Nicotianoside VIIIa

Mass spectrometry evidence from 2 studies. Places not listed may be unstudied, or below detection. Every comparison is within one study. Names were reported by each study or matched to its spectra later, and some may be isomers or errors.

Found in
• shoot (Nicotiana attenuata) [1 study]
• leaf (Nicotiana attenuata) [1 study]

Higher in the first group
• leaves of 42-day-old elongated Nicotiana attenuata plants; GGPPS silencing vs wild type: 1.6× (n=5)

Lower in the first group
• leaves of 42-day-old elongated Nicotiana attenuata plants; UGT91T1 silencing vs wild type: 9.2× (n=5)